Title: Positive-mode LC-MS metabolites in stem phloem of Populus deltoides 'Shalinyang' poplar

Stem phloem was taken from untreated trees of the beetle-resistant poplar cultivar 'Shalinyang'. Its aqueous methanol extracts were analysed by untargeted reverse-phase LC-MS/MS in positive ionization mode.

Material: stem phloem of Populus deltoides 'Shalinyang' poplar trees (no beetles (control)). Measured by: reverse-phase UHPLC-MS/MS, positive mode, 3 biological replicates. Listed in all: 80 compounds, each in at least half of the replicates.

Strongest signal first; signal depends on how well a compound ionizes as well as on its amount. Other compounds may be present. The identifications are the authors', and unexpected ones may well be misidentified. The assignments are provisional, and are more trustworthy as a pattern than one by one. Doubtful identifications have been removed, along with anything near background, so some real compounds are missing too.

Rank	Metabolite
1	Choline
2	Arginine
3	Isoleucine
4	Glutamine
5	Pro-Ile
6	Pipecolic acid
7	Valine
8	Trigonelline
9	Sucrose
10	Phytosphingosine
11	Trifolin
12	Pyroglutamic acid
13	Tryptophan
14	9-OxoOTrE
15	Jasmonic acid
16	Pro-Leu
17	Proline
18	9-OxoODE
19	Asp-Glu
20	Citric acid
21	Uracil
22	LPC 16:0
23	Ala-Pro
24	Tyrosine
25	5'-Methylthioadenosine
26	3-Dehydroquinic acid
27	4-Hydroxybenzoic acid
28	Salicylic acid
29	Syringic acid
30	MG 18:3
31	Ferulic acid
32	Guanine
33	Val-Leu
34	Sinapic acid
35	Ile-Gln
36	Methionine
37	Riboflavin
38	Coniferyl aldehyde
39	Coniferin
40	LPC 18:1
41	Leu-Pro
42	Trp-Ser
43	LPE 16:0
44	Glu-Val
45	Leu-Leu
46	Naringenin
47	Leu-Glu
48	Deoxyadenosine
49	1-(Malonylamino)cyclopropanecarboxylic acid
50	MG 18:2
51	Ile-Val
52	Coniferyl alcohol
53	Pyridoxine
54	Val-Pro
55	Thr-Ile
56	Phe-Leu
57	Glu-Leu
58	LPE 18:2
59	Lys-Leu
60	Thr-Pro
61	Glu-Ile
62	Hypoxanthine
63	Nicotinamide
64	Ala-Trp
65	Thr-Phe
66	Ala-Phe
67	Asn-Leu
68	3-Methyl-2-oxobutanoic acid
69	Xanthine
70	Scopoletin
71	MG 16:0
72	Leu-Phe
73	Leu-Val
74	Putrescine
75	Arg-Leu
76	Ala-Ile
77	Ile-Leu
78	Populin
79	Cryptochlorogenic acid
80	Leu-Gly

Besides choline, nitrogen-rich amino acids such as arginine and glutamine rank near the top, along with isoleucine and sucrose. These compounds fit the role of phloem in moving sugars and nitrogen. Jasmonic acid and salicylic acid were detected, as were phenolic acids such as syringic, ferulic and sinapic acid.